## Metabolites in human HepG2 liver cancer cells 48 h after glucose is restored following deprivation

HepG2 hepatocellular carcinoma cells were deprived of glucose for 24 h and then returned to 5 mM glucose medium for 48 h. They were compared with cells kept in 5 mM glucose throughout. The comparison asks whether the metabolic effects of glucose deprivation reverse once glucose is back.

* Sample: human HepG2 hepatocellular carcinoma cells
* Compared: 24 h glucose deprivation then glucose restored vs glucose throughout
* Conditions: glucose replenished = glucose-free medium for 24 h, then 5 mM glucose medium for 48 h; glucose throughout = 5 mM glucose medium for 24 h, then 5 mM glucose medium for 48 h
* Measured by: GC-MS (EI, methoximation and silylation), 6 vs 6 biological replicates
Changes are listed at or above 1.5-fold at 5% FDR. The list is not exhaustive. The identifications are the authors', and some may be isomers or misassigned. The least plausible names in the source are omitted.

Of 30 compounds compared, 1 was higher and 3 lower in “glucose replenished” than in “glucose throughout”.

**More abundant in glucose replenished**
Fructose: 1.6×, 6/6 agree.

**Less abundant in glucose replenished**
Serine: 2.2×, 6/6 agree; Alanine: 1.7×, 6/6 agree; Leucine: 1.7×, 6/6 agree.

Some differences remain after glucose is restored. Serine, alanine and leucine are modestly lower and fructose somewhat higher. Serine and alanine can both be made from glucose-derived carbon.